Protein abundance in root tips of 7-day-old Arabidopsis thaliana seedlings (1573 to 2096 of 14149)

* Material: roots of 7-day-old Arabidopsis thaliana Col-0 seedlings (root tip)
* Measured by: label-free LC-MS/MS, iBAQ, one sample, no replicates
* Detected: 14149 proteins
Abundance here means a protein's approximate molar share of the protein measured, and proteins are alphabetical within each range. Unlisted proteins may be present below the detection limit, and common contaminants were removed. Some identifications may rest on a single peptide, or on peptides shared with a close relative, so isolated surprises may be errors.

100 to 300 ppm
Gene name,Protein
AAO1,Indole-3-acetaldehyde oxidase
AATP1,"ADP,ATP carrier protein 1, chloroplastic"
ACC1,Acetyl-CoA carboxylase 1
ACP1,"Acyl carrier protein 1, chloroplastic"
ADK,"Adenylate kinase 1, chloroplastic"
ALDH2B7,"Aldehyde dehydrogenase family 2 member B7, mitochondrial"
AMPD,AMP deaminase
AP4M,AP-4 complex subunit mu
ARP4,Actin-related protein 4
At1g04850,UBA domain-containing protein
At1g11360,UspA domain-containing protein
At1g13730,At1g13730
At1g14650,Probable splicing factor 3A subunit 1
At1g16870,Small ribosomal subunit protein mS29
At1g23100,Protein groES
At1g44835,YbaK/aminoacyl-tRNA synthetase-associated domain-containing protein
At1g47710,Serpin-ZX
AT1G48860,
At1g50380,Prolyl endopeptidase
At1g51840,Malectin-like domain-containing protein
At1g52600,Signal peptidase complex catalytic subunit SEC11
At1g55160,WAS/WASL-interacting family protein
At1g56700,"Peptidase C15, pyroglutamyl peptidase I-like protein"
At1g64880,S5 DRBM domain-containing protein
At1g71840,Transducin family protein / WD-40 repeat family protein
At1g73180,Eukaryotic translation initiation factor 2A
At1g73620,Pathogenesis-related thaumatin superfamily protein
AT1G74910,
At1g75680,Endoglucanase 10
At1g76140,Prolyl endopeptidase
At2g22795,Uncharacterized protein
At2g39960,Signal peptidase complex subunit 2
At2g41380,(thale cress) hypothetical protein
At2g43780,At2g43780/F18O19.11
At3g01130,ATP synthase E chain
At3g52990,Pyruvate kinase
At3g57050,"Cystathionine beta-lyase, chloroplastic"
At3g58660,(thale cress) hypothetical protein
At3g62310,Probable pre-mRNA-splicing factor ATP-dependent RNA helicase DEAH2
At4g00090,AT4g00090/F6N15_8
At4g01700,Glycoside hydrolase family 19 catalytic domain-containing protein
At4g09750,NAD(P)-binding Rossmann-fold superfamily protein
At4g15770,At4g15770
At4g26210,Copia-like retroelement pol polyprotein
At4g31790,Probable diphthine methyl ester synthase
At4g35785,RNA-binding (RRM/RBD/RNP motifs) family protein
At4g39150,AT4g39150/T22F8_50
At5g01750,Protein LURP-one-related 15
At5g04420,Acyl-CoA-binding domain-containing protein
At5g05670,Signal recognition particle receptor subunit beta
At5g06110,Cell division related protein-like
At5g07860,HXXXD-type acyl-transferase family protein
At5g12410,THUMP domain-containing protein
At5g19110,Eukaryotic aspartyl protease family protein
At5g20160,H/ACA ribonucleoprotein complex subunit 2
At5g23890,AT5G23890 protein
At5g24165,(thale cress) hypothetical protein
At5g27430,Signal peptidase complex subunit 3B
AT5G36210,
AT5G40490,
At5g47890,NADH dehydrogenase [ubiquinone] 1 alpha subcomplex subunit 2
At5g49540,ER membrane protein complex subunit 6
At5g62930,GDSL esterase/lipase At5g62930
ATJ2,Chaperone protein dnaJ 2
ATR1,NADPH--cytochrome P450 reductase 1
BIG5,Brefeldin A-inhibited guanine nucleotide-exchange protein 5
CCD1,"Carotenoid 9,10(9',10')-cleavage dioxygenase 1"
CEL5,Endoglucanase 3
CHC1,Clathrin heavy chain 1
CLPC2,"Chaperone protein ClpC2, chloroplastic"
CP31A,"31 kDa ribonucleoprotein, chloroplastic"
CPA,N-carbamoylputrescine amidase
CPK11,Calcium-dependent protein kinase 11
CYCLASE3,Cyclase-like protein 3
CYP18-1,Peptidyl-prolyl cis-trans isomerase CYP18-1
CYP705A5,Cytochrome P450 705A5
DSK2A,Ubiquitin domain-containing protein DSK2a
DWF5,7-dehydrocholesterol reductase
emb1129,
ENODL13,Early nodulin-like protein 13
EXPB1,Expansin-B1
FACE1,CAAX prenyl protease 1 homolog
FBA6,"Fructose-bisphosphate aldolase 6, cytosolic"
FKBP53,Peptidyl-prolyl cis-trans isomerase FKBP53
FTSH3,"ATP-dependent zinc metalloprotease FTSH 3, mitochondrial"
GAPC2,"Glyceraldehyde-3-phosphate dehydrogenase GAPC2, cytosolic"
GDPD5,Glycerophosphodiester phosphodiesterase GDPD5
GLCNAC1PUT1,UDP-N-acetylglucosamine diphosphorylase 1
GLTP1,Glycolipid transfer protein 1
GNAT8,GCN5-related N-acetyltransferase 8
GPP1,"(DL)-glycerol-3-phosphatase 1, mitochondrial"
GRXS12,"Monothiol glutaredoxin-S12, chloroplastic"
GRXS17,Monothiol glutaredoxin-S17
GSTU27,Glutathione S-transferase U27
GSTU7,Glutathione S-transferase U7
HAG2,Histone acetyltransferase type B catalytic subunit
HIT4,Protein HEAT INTOLERANT 4
HMT-2,Homocysteine S-methyltransferase 2
HSP70-7,"Heat shock 70 kDa protein 7, chloroplastic"
ILL4,IAA-amino acid hydrolase ILR1-like 4
IPP2,"Isopentenyl-diphosphate Delta-isomerase II, chloroplastic"
JAL9,Jacalin-related lectin 9
KLCR1,Protein KINESIN LIGHT CHAIN-RELATED 1
LON1,"Lon protease homolog 1, mitochondrial"
LTPG11,Non-specific lipid transfer protein GPI-anchored 11
LYM1,LysM domain-containing GPI-anchored protein 1
MOS11,Protein MODIFIER OF SNC1 11
MPC3,Mitochondrial pyruvate carrier 3
MRPL11,
MSI1,Histone-binding protein MSI1
MTK,Methylthioribose kinase
MVP1,Inactive GDSL esterase/lipase-like protein 25
NAA10,N-terminal acetyltransferase A complex catalytic subunit NAA10
NBP35,Cytosolic Fe-S cluster assembly factor NBP35
NCL,Sodium/calcium exchanger NCL
NOP2A,25S rRNA (cytosine-C(5))-methyltransferase NOP2A
NUDT3,Nudix hydrolase 3
NUP50A,Nuclear pore complex protein NUP50A
OMR1,"Threonine dehydratase biosynthetic, chloroplastic"
OMTF3,
OOP,"Organellar oligopeptidase A, chloroplastic/mitochondrial"
ORRM2,"Organelle RRM domain-containing protein 2, mitochondrial"
PABN1,Polyadenylate-binding protein 1
PAE2,Proteasome subunit alpha type-5-B
PAF2,Proteasome subunit alpha type-1-B
PAI1,"N-(5'-phosphoribosyl)anthranilate isomerase 1, chloroplastic"
PCS1,Glutathione gamma-glutamylcysteinyltransferase 1
PDCB4,PLASMODESMATA CALLOSE-BINDING PROTEIN 4
PDIL2-2,Protein disulfide-isomerase like 2-2
PER24,Peroxidase 24
PER50,Peroxidase 50
PER71,Peroxidase 71
PKP3,"Plastidial pyruvate kinase 3, chloroplastic"
PMK,"Phosphomevalonate kinase, peroxisomal"
PRA1B2,PRA1 family protein B2
PREP1,"Presequence protease 1, chloroplastic/mitochondrial"
PRMT10,Protein arginine N-methyltransferase PRMT10
PRXIIC,Peroxiredoxin-2C
PXM16,"Insulin-degrading enzyme-like 1, peroxisomal"
PYD2,Dihydropyrimidinase
RABA4A,Ras-related protein RABA4a
RAE1,Protein RAE1
RANBP1C,Ran-binding protein 1 homolog c
RFS2,Probable galactinol--sucrose galactosyltransferase 2
RIN1,RuvB-like protein 1
RNP1,Heterogeneous nuclear ribonucleoprotein 1
RNU1,U1 small nuclear ribonucleoprotein 70 kDa
RPL31B,Large ribosomal subunit protein eL31y
RPP0C,Large ribosomal subunit protein uL10x
RPP1A,Large ribosomal subunit protein P1w
RPS15AD,Small ribosomal subunit protein uS8x
RZ1A,Glycine-rich RNA-binding protein RZ1A
SCPL34,Serine carboxypeptidase-like 34
SEC13A,Protein transport protein SEC13 homolog A
SEC221,25.3 kDa vesicle transport protein SEC22-1
SEC23B,Protein transport protein SEC23 B
SEC24B,Protein transport protein SEC24 B
SOUL-1,
SPP2,Probable sucrose-phosphatase 2
STL2P,SEC12-like protein 2
STR18,Thiosulfate sulfurtransferase 18
TFCB,Tubulin-folding cofactor B
TPL,Protein TOPLESS
TPR3,
TPS7,"Probable alpha,alpha-trehalose-phosphate synthase [UDP-forming] 7"
TRM112A,Multifunctional methyltransferase subunit TRM112 homolog A
TRN1,Transportin-1
UGT72E1,UDP-glycosyltransferase 72E1
UGT85A2,UDP-glycosyltransferase 85A2
UXS1,UDP-glucuronic acid decarboxylase 1
VHA-F,V-type proton ATPase subunit F
WLIM1,LIM domain-containing protein WLIM1
XTH5,Probable xyloglucan endotransglucosylase/hydrolase protein 5
XYLA,Xylose isomerase

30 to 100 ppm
Gene,Name
AAE7,"Acetate/butyrate--CoA ligase AAE7, peroxisomal"
ABCC1,ABC transporter C family member 1
ABCF4,ABC transporter F family member 4
ABCG34,ABC transporter G family member 34
ABCG35,ABC transporter G family member 35
ACP3,"Acyl carrier protein 3, chloroplastic"
ACX2,"Acyl-coenzyme A oxidase 2, peroxisomal"
ADT6,"Arogenate dehydratase/prephenate dehydratase 6, chloroplastic"
AK1,"Aspartokinase 1, chloroplastic"
AKHSDH2,"Bifunctional aspartokinase/homoserine dehydrogenase 2, chloroplastic"
AKR4C10,Aldo-keto reductase family 4 member C10
AKR4C8,Aldo-keto reductase family 4 member C8
ALIS3,ALA-interacting subunit 3
ALY1,THO complex subunit 4A
AP1M2,AP-1 complex subunit mu-2
APS2,ATP sulfurylase 2
ARP7,Actin-related protein 7
ASB2,"Anthranilate synthase beta subunit 2, chloroplastic"
ASE2,"Amidophosphoribosyltransferase 2, chloroplastic"
At1g05350,Ubiquitin-like modifier-activating enzyme 5
At1g06760,Histone H1.1
At1g06900,Nardilysin-like
At1g07210,Small ribosomal subunit protein bS18c
At1g09870,Multiple inositol polyphosphate phosphatase 1
AT1G14185,
At1g17620,(thale cress) hypothetical protein
AT1G19140,
AT1G19900,
At1g21440,At1g21440
At1g22200,Endoplasmic reticulum vesicle transporter protein
At1g26460,"Pentatricopeptide repeat-containing protein At1g26460, mitochondrial"
At1g31730,AP-4 complex subunit epsilon
At1g43190,Polypyrimidine tract-binding protein homolog 3
At1g48200,At1g48200
At1g48610,Putative DNA-binding protein At1g48610
At1g50920,Nucleolar GTP-binding protein 1
At1g51160,Trafficking protein particle complex subunit
At1g53760,(thale cress) hypothetical protein
At1g55890,Small ribosomal subunit protein mS78 (rPPR3a)
At1g60070,AP-1 complex subunit gamma-2
At1g60770,Large ribosomal subunit protein mL101 (rPPR4)
At1g63290,Ribulose-phosphate 3-epimerase
At1g64650,Molybdate-anion transporter
At1g65010,"Putative WEB family protein At1g65010, chloroplastic"
At1g66800,NAD(P)-binding Rossmann-fold superfamily protein
At1g67350,At1g67350
At1g70730,"Probable phosphoglucomutase, cytoplasmic 2"
At1g72230,(thale cress) hypothetical protein
At1g76010,Uncharacterized protein At1g76010
At1g76870,(thale cress) hypothetical protein
At1g78040,Pollen Ole e 1 allergen and extensin family protein
At1g78260,RNA-binding (RRM/RBD/RNP motifs) family protein
At1g79390,(thale cress) hypothetical protein
At1g79990,Coatomer subunit beta'-1
At2g03820,60S ribosomal export protein NMD3
At2g04170,TRAF-like family protein
At2g16940,At2g16940
At2g20060,Large ribosomal subunit protein uL4m
At2g20940,DUF1279 domain-containing protein
At2g22400,Uncharacterized protein At2g22400
At2g24420,AT2G24420 protein
At2g24580,Probable sarcosine oxidase
At2g25430,Putative clathrin assembly protein At2g25430
At2g31060,Putative GTP-binding protein
At2g31410,Coiled-coil domain-containing protein 86
At2g33590,CRL1
At2g34560,(thale cress) hypothetical protein
At2g35790,(thale cress) hypothetical protein
At2g37990,Ribosome biogenesis regulatory protein homolog
At2g39420,Putative phospholipase
At2g39795,"Uncharacterized protein At2g39795, mitochondrial"
AT2G47960,
At2g47970,NPL4-like protein 2
At3g01520,Universal stress protein A-like protein
At3g02650,Small ribosomal subunit protein mS80 (rPPR6)
At3g02880,Probable inactive receptor kinase At3g02880
At3g02900,Low-density receptor-like protein
At3g05230,Signal peptidase complex subunit 3A
At3g07570,Cytochrome b561 and DOMON domain-containing protein At3g07570
AT3G11070,
At3g11800,(thale cress) hypothetical protein
At3g15260,Probable protein phosphatase 2C 39
At3g18410,NADH dehydrogenase [ubiquinone] 1 beta subcomplex subunit 10-B
At3g18580,(thale cress) hypothetical protein
At3g19010,Fe2OG dioxygenase domain-containing protein
AT3G24200,
At3g24670,Probable pectate lyase 10
At3g25150,AT3g25150/MJL12_9
At3g27500,Cysteine/Histidine-rich C1 domain family protein
At3g45310,Thiol protease aleurain-like
At3g47590,Alpha/beta-Hydrolases superfamily protein
At3g49470,Nascent polypeptide-associated complex subunit alpha-like protein 2
At3g51050,FG-GAP repeat-containing protein
At3g52920,Uncharacterized protein At3g52920
At3g55430,"glucan endo-1,3-beta-D-glucosidase"
At3g56460,Enoyl reductase (ER) domain-containing protein
AT3G57000,
At3g59020,Importin beta-like SAD2 homolog
At3g59650,Large ribosomal subunit protein mL43
AT3G61820,
At3g62810,(thale cress) hypothetical protein
At4g02370,AT4g02370 protein
At4g04200,Signal peptidase complex subunit 2
AT4G15450,
At4g18930,Cyclic phosphodiesterase
At4g20150,Excitatory amino acid transporter
At4g21660,Spliceosome associated protein-like
At4g24130,(thale cress) hypothetical protein
At4g26220,Probable caffeoyl-CoA O-methyltransferase At4g26220
At4g26910,"Dihydrolipoyllysine-residue succinyltransferase component of 2-oxoglutarate dehydrogenase complex 2, mitochondrial"
At4g28400,Probable protein phosphatase 2C 58
At4g28940,Phosphorylase superfamily protein
At4g35850,"Pentatricopeptide repeat-containing protein At4g35850, mitochondrial"
At4g36195,Prolyl carboxypeptidase like protein
At4g36680,Small ribosomal subunit protein mL103 (rPPR7)
AT4G38810,
At5g01650,Tautomerase/MIF superfamily protein
At5g03460,(thale cress) hypothetical protein
At5g06360,Ribosome biogenesis protein NSA2 homolog
At5g06660,Calcium load-activated calcium channel
At5g08100,Isoaspartyl peptidase/L-asparaginase 1
AT5G08570,
At5g10730,NAD(P)-binding domain-containing protein
At5g11280,(thale cress) hypothetical protein
At5g11680,Classical AGP protein
At5g11810,Uncharacterized protein
At5g11900,Translation machinery-associated protein 22
At5g15610,Uncharacterized protein At5g15610
At5g16730,"WEB family protein At5g16730, chloroplastic"
At5g19485,Translation initiation factor eIF2B subunit gamma
At5g19860,Uncharacterized protein
At5g21060,Homoserine dehydrogenase
At5g23575,Uncharacterized protein At5g23575
At5g24710,Uncharacterized protein At5g24710
At5g27450,Mevalonate kinase
At5g38890,At5g38890
At5g39410,Probable mitochondrial saccharopine dehydrogenase-like oxidoreductase At5g39410
At5g40080,Uncharacterized protein
AT5G40510,
At5g42220,AT5g42220/K5J14_2
At5g45510,Probable disease resistance protein At5g45510
At5g53140,Probable protein phosphatase 2C 76
At5g53620,DUF7725 domain-containing protein
At5g61240,Cf-5 disease resistance protein-like
At5g61510,Probable quinone oxidoreductase
At5g61820,Stress up-regulated Nod 19 protein
At5g61970,Signal recognition particle subunit SRP68
At5g62340,(thale cress) hypothetical protein
AT5G62350,
At5g66530,glucose-6-phosphate 1-epimerase
At5g66720,Probable protein phosphatase 2C 80
AT5G66860,
At5g67490,"Succinate dehydrogenase assembly factor 4, mitochondrial"
At5g67630,RuvB-like helicase
ATP4,ATP synthase protein MI25
ATR2,NADPH--cytochrome P450 reductase 2
AXR1,NEDD8-activating enzyme E1 regulatory subunit AXR1
AXS1,UDP-D-apiose/UDP-D-xylose synthase 1
B''GAMMA,Probable serine/threonine protein phosphatase 2A regulatory subunit B''gamma
BGAL4,Beta-galactosidase 4
BGAL6,Beta-galactosidase 6
BGLU25,Probable inactive beta-glucosidase 25
BGLU26,"Beta-glucosidase 26, peroxisomal"
BOP1,Ribosome biogenesis protein BOP1 homolog
CAR10,Protein C2-DOMAIN ABA-RELATED 10
CAS1,Cycloartenol synthase
CASP1,Casparian strip membrane protein 1
CDI,Protein CDI
CEN,Protein CENTRORADIALIS-like
CFIS2,Pre-mRNA cleavage factor Im 25 kDa subunit 2
CGR3,Probable pectin methylesterase CGR3
CHI-B,Basic endochitinase B
CHY1,3-hydroxyisobutyryl-CoA hydrolase 1
CKA2,Casein kinase II subunit alpha-2
CKS2,Cyclin-dependent kinases regulatory subunit 2
CLPP5,"ATP-dependent Clp protease proteolytic subunit 5, chloroplastic"
CML42,Calcium-binding protein CML42
CP29B,"RNA-binding protein CP29B, chloroplastic"
CPK5,Calcium-dependent protein kinase 5
CPN10-1,"10 kDa chaperonin 1, chloroplastic"
CPN10-2,"10 kDa chaperonin 2, chloroplastic"
CPX1,"Coproporphyrinogen-III oxidase 1, chloroplastic"
CSI1,Protein CELLULOSE SYNTHASE INTERACTIVE 1
CXE2,Probable carboxylesterase 2
CYFBP,"Fructose-1,6-bisphosphatase, cytosolic"
CYP22,Peptidyl-prolyl cis-trans isomerase CYP22
CYP40,Peptidyl-prolyl cis-trans isomerase CYP40
CYP83A1,Cytochrome P450 83A1
CYTB5-C,Cytochrome B5 isoform C
DDB1A,DNA damage-binding protein 1a
DEGP7,Protease Do-like 7
DEK3,DEK domain-containing chromatin-associated protein 3
DHS2,"Phospho-2-dehydro-3-deoxyheptonate aldolase 2, chloroplastic"
DRP3B,Dynamin-related protein 3B
DRT102,DNA damage-repair/toleration protein DRT102
ECH2,"Enoyl-CoA hydratase 2, peroxisomal"
ECHIA,"Probable enoyl-CoA hydratase 1, peroxisomal"
EIF(ISO)4G1,Eukaryotic translation initiation factor isoform 4G-1
EIF2A,Eukaryotic translation initiation factor 2 subunit alpha
EIF4B3,Eukaryotic translation initiation factor 4B3
EMB1241,
emb2742,
ENODL19,Early nodulin-like protein 19
ERD15,Protein EARLY RESPONSIVE TO DEHYDRATION 15
EULS3,Ricin B-like lectin EULS3
EXPA11,Expansin-A11
EXPA17,Putative expansin-A17
EXPA4,Expansin-A4
FAH,Fumarylacetoacetase
FATA,"Oleoyl-acyl carrier protein thioesterase 1, chloroplastic"
FAX2,"Protein FATTY ACID EXPORT 2, chloroplastic"
FAX3,"Protein FATTY ACID EXPORT 3, chloroplastic"
FIB2,rRNA 2'-O-methyltransferase fibrillarin 2
FIP1,GEM-like protein 1
FUC95A,Alpha-L-fucosidase 2
GEM,GLABRA2 expression modulator
GFA2,"Chaperone protein dnaJ GFA2, mitochondrial"
GGH2,Gamma-glutamyl hydrolase 2
GLB1,Nitrogen regulatory protein P-II homolog
GPP2,(DL)-glycerol-3-phosphatase 2
GPX8,Probable glutathione peroxidase 8
GSA2,"Glutamate-1-semialdehyde 2,1-aminomutase 2, chloroplastic"
GSTU1,Glutathione S-transferase U1
HEXO3,Beta-hexosaminidase 3
HLB1,Protein HLB1
HMGB4,High mobility group B protein 4
HON4,
HSP70-16,Heat shock 70 kDa protein 16
HSP70-2,Heat shock 70 kDa protein 2
HSP90-3,Heat shock protein 90-3
I-2,Protein phosphatase inhibitor 2
IGPS,"Indole-3-glycerol phosphate synthase, chloroplastic"
ILA,Protein ILITYHIA
IMPA4,Importin subunit alpha-4
IPMS2,"2-isopropylmalate synthase 2, chloroplastic"
IPS1,Inositol-3-phosphate synthase isozyme 1
IVD,"Isovaleryl-CoA dehydrogenase, mitochondrial"
KIN10,SNF1-related protein kinase catalytic subunit alpha KIN10
KING1,SNF1-related protein kinase regulatory subunit gamma-1
KTI1,Kunitz trypsin inhibitor 1
LACS7,"Long chain acyl-CoA synthetase 7, peroxisomal"
LACS9,"Long chain acyl-CoA synthetase 9, chloroplastic"
LAP2,"Leucine aminopeptidase 2, chloroplastic"
LCB1,Long chain base biosynthesis protein 1
LIF2,Heterogeneous nuclear ribonucleoprotein Q
LPAT2,1-acyl-sn-glycerol-3-phosphate acyltransferase 2
LSM7,Sm-like protein LSM7
LSM8,Sm-like protein LSM8
LTPG13,Non-specific lipid transfer protein GPI-anchored 13
MBD10,Methyl-CpG-binding domain-containing protein 10
MOCS2,Molybdopterin synthase catalytic subunit
MORF1,"Multiple organellar RNA editing factor 1, mitochondrial"
MPK6,Mitogen-activated protein kinase 6
MSR1,Protein MANNAN SYNTHESIS-RELATED 1
MSR4,"Peptide methionine sulfoxide reductase A4, chloroplastic"
NADP-ME1,NADP-dependent malic enzyme 1
NAGK,"Acetylglutamate kinase, chloroplastic"
NFD5,Small ribosomal subunit protein mS77 (rPPR2)
NLP3,"Omega-amidase, chloroplastic"
NQR,
NSP2,Thiohydroximate-O-sulfate sulfur/sulfate-lyase (nitrile-forming) NSP2
P58IPK,DnaJ protein P58IPK homolog
PAE12,Pectin acetylesterase 12
PAHX,Phytanoyl-CoA dioxygenase
PDIL5-1,Protein disulfide-isomerase 5-1
PDX12,Pyridoxal 5'-phosphate synthase-like subunit PDX1.2
PES,Pescadillo homolog
PEX22,Peroxisome biogenesis protein 22
PFD1,Prefoldin subunit 1
PFD4,Prefoldin subunit 4
PHOS32,Universal stress protein PHOS32
PIP1.4,Probable aquaporin PIP1-4
PK,Pyridoxal kinase
PNM1,Small ribosomal subunit protein mL104 (rPPR9)
PPC4-2,Probable protein phosphatase 2C 21
PRL1,Protein pleiotropic regulatory locus 1
PRMT13,Probable histone-arginine methyltransferase 1.3
PRP3,Proline-rich protein 3
PRP39-1,Pre-mRNA-processing factor 39-1
PRP8A,Pre-mRNA-processing-splicing factor 8A
PTI12,PTI1-like tyrosine-protein kinase 2
PURA1,Transcription factor Pur-alpha 1
PYL1,Abscisic acid receptor PYL1
QPT,"Nicotinate-nucleotide pyrophosphorylase [carboxylating], chloroplastic"
QUA3,Probable pectin methyltransferase QUA3
RABA1B,Ras-related protein RABA1b
RABA2A,Ras-related protein RABA2a
RABG3A,Ras-related protein RABG3a
RAD23B,Ubiquitin receptor RAD23b
RAD52-2,"DNA repair RAD52-like protein 2, chloroplastic"
RAPTOR1,Regulatory-associated protein of TOR 1
RD19C,Probable cysteine protease RD19C
RFS5,Probable galactinol--sucrose galactosyltransferase 5
RFS6,Probable galactinol--sucrose galactosyltransferase 6
RH5,DEAD-box ATP-dependent RNA helicase 5
RH53,"DEAD-box ATP-dependent RNA helicase 53, mitochondrial"
RH6,DEAD-box ATP-dependent RNA helicase 6
RHIP1,RGS1-HXK1-interacting protein 1
RHM3,"Trifunctional UDP-glucose 4,6-dehydratase/UDP-4-keto-6-deoxy-D-glucose 3,5-epimerase/UDP-4-keto-L-rhamnose-reductase RHM3"
RPA2A,Replication protein A 32 kDa subunit A
RPL21M,Large ribosomal subunit protein bL21m
RPL24A,Large ribosomal subunit protein eL24z
RPL27AC,Large ribosomal subunit protein uL15x
RPL35AB,Large ribosomal subunit protein eL33z
RPL35AC,Large ribosomal subunit protein eL33y
RPL3B,Large ribosomal subunit protein uL3m
RPL7D,Large ribosomal subunit protein uL30w
RPN5A,26S proteasome non-ATPase regulatory subunit 12 homolog A
RPN9B,26S proteasome non-ATPase regulatory subunit 13 homolog B
RPS15AE,Small ribosomal subunit protein uS8my
RPS7,Small ribosomal subunit protein uS7m
RS41,Serine/arginine-rich splicing factor RS41
SAC7,Phosphoinositide phosphatase SAC7
SAG21,"Protein SENESCENCE-ASSOCIATED GENE 21, mitochondrial"
SAL3,"Probable 3'(2'),5'-bisphosphate nucleotidase 3"
SCL30A,Serine/arginine-rich SC35-like splicing factor SCL30A
SDR3a,Short-chain dehydrogenase reductase 3a
SE,Serrate RNA effector molecule
SKP1B,SKP1-like protein 1B
SMB,
SR34A,Serine/arginine-rich splicing factor SR34A
STT3B,Dolichyl-diphosphooligosaccharide--protein glycosyltransferase subunit STT3B
SYP132,Syntaxin-132
SYT5,Synaptotagmin-5
TIF3D1,Eukaryotic translation initiation factor 3 subunit D
TIF4A-3,Eukaryotic initiation factor 4A-3
TIM50,Mitochondrial import inner membrane translocase subunit TIM50
TIM9,Mitochondrial import inner membrane translocase subunit TIM9
TIP1-3,Aquaporin TIP1-3
TMN8,Transmembrane 9 superfamily member 8
TPK1,Thiamine pyrophosphokinase 1
TRM82,
TSB1,"Tryptophan synthase beta chain 1, chloroplastic"
TUBG1,Tubulin gamma-1 chain
UBA2A,UBP1-associated protein 2A
UBA2C,UBP1-associated protein 2C
UBC27,Ubiquitin-conjugating enzyme E2 27
UBC28,Ubiquitin-conjugating enzyme E2 28
UBP12,Ubiquitin C-terminal hydrolase 12
UGT71C1,Flavonol 3-O-glucosyltransferase UGT71C1
UGT73B2,UDP-glucosyl transferase 73B2
UGT73B3,UDP-glycosyltransferase 73B3
VCS,Enhancer of mRNA-decapping protein 4
VHA-B2,V-type proton ATPase subunit B2
VIK,Serine/threonine-protein kinase VIK
VTL5,Vacuolar iron transporter homolog 2.1
WDR55,WD repeat-containing protein 55
XTH20,Xyloglucan endotransglucosylase/hydrolase protein 20
XXT2,Xyloglucan 6-xylosyltransferase 2
YAO,U3 snoRNP-associated protein-like YAO